Polar metabolites in SCF-grown Hoxb8-ER immortalized mouse myeloid progenitor clones

Mouse bone marrow cells were immortalized with an estrogen-regulated Hoxb8 fusion, which keeps myeloid progenitors proliferating in an undifferentiated, granulocyte-monocyte progenitor-like state while estradiol is present. Single-cell clones were grown with stem cell factor, which favours neutrophil-biased progenitors. The clones sampled here carry control vectors, so Tet2 is intact and Sox4 is not overexpressed. They serve as the baseline in a study of how Tet2 loss and Sox4 overexpression alter progenitor metabolism. Polar metabolites were extracted and measured by HILIC LC-MS.

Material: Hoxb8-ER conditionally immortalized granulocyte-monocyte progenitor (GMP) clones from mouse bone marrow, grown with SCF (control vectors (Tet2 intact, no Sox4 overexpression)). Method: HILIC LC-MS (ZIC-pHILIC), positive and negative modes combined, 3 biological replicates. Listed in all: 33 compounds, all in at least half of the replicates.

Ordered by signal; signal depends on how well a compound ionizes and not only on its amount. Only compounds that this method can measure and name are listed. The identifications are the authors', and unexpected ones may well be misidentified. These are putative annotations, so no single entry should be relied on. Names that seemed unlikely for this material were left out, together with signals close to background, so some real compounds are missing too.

1. Betaine
2. Proline
3. Glutamic acid
4. Carnitine
5. Phosphocholine
6. Lactic acid
7. Taurine
8. Myristic acid
9. Glycerophosphocholine
10. CAR 2:0
11. Arachidonic acid
12. Hydroxybutyric acid
13. Choline
14. Succinic acid
15. Asparagine
16. Malic acid
17. Citric acid
18. Stearic acid
19. Pyroglutamic acid
20. Aspartic acid
21. Oleic acid
22. 3-Hydroxy-3-methylglutaric acid
23. Phenylalanine
24. Alanine
25. Tyrosine
26. NAD+
27. Glutathione disulfide
28. 2-Oxoglutaric acid
29. ATP
30. UDP-N-acetylglucosamine
31. Citrulline
32. Palmitoleic acid
33. Hydroxyglutaric acid

Choline-related compounds and osmolytes rank prominently, including betaine, phosphocholine, glycerophosphocholine, choline and taurine, alongside carnitine and acetylcarnitine (CAR 2:0). Signals from positive and negative ionization were combined, so the ranking reflects how well each compound ionizes as much as how much of it is present. The replicates are repeat cultures of immortalized clones, not separate animals.